== Small molecules and lipids in first-milking colostrum of Holstein cows (negative-ion LC-MS) ==

Colostrum, the first secretion of the mammary gland after calving, was collected from the whole first milking of Holstein dairy cows fed a standard total mixed ration without chromium supplementation. Methanol extracts were profiled by untargeted reversed-phase liquid chromatography–mass spectrometry in negative ion mode, which favours acids, sugar phosphates, nucleotides and anionic lipids. These cows served as the unsupplemented reference for a study of prepartum chromium propionate feeding.

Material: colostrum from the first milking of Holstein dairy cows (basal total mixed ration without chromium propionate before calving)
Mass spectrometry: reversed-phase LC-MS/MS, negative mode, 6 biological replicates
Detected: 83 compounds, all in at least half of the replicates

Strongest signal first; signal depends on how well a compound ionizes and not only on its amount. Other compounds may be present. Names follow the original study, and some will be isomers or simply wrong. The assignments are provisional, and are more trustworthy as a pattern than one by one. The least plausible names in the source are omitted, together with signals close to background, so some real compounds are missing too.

Citric acid
Hippuric acid
Glucose 1-phosphate
Pantothenic acid
Galactose
LPE 18:1
Arachidonic acid
Phenylacetylglycine
LPE 18:2
Malic acid
Succinic acid
LPC 16:0
Uridine
6'-Sialyllactose
Dihomo-gamma-linolenic acid
Adrenic acid
N-Acetylneuraminic acid
2-Oxoglutaric acid
3-Phosphoglyceric acid
2-Hydroxybutyric acid
EPA
2-Hydroxy-3-methylbutyric acid
LPE 18:0
Pentadecanoic acid
CMP
FA 17:1
LPC 18:2
Gluconic acid
LPC 18:0
Taurine
Hydroxyproline
Lauric acid
FA 20:1
GMP
CMP-N-acetylneuraminic acid
ADP
LPC 14:0
FA 20:2
Docosahexaenoic acid
UMP
AMP
FA 22:5
Glucuronic acid
Ketoleucine
Glycerol 3-phosphate
Carbamoylaspartic acid
Capric acid
LPC 20:4
Phosphoethanolamine
9,10-DiHOME
LPC 16:1
FAD
Arachidic acid
Riboflavin
LPC 20:3
N-Acetylglucosamine
Stearic acid
PI 18:0_18:1
Thymidine
PE O-16:1_20:4
PE 18:1_18:2
LPA 18:1
Hex2Cer 36:1;O2
Caprylic acid
PS 16:0_18:1
LPC 17:0
Inosine
LPC 15:0
Aspartic acid
6-Phosphogluconic acid
Guanosine
Allantoin
PA 16:0_18:2
Orotidine
PE 18:0_20:4
Cer 18:1;O2/24:0
HexCer 18:1;O2/23:0
PE 16:0_18:1
PE O-16:1_18:1
HexCer 18:1;O2/24:0
PE O-18:0_20:4
PA 18:0_18:2
UDP-galactose

Citric acid gives by far the strongest signal, and hippuric acid, the glycine conjugate of benzoate that ruminants make from plant-derived aromatics, comes next. Milk sugar chemistry is well represented: galactose, glucose 1-phosphate, 6'-sialyllactose, N-acetylneuraminic acid and its activated donor CMP-N-acetylneuraminic acid. Lysophospholipids and long-chain polyunsaturated fatty acids such as arachidonic and adrenic acid are also prominent, consistent with the lipid-rich nature of colostrum.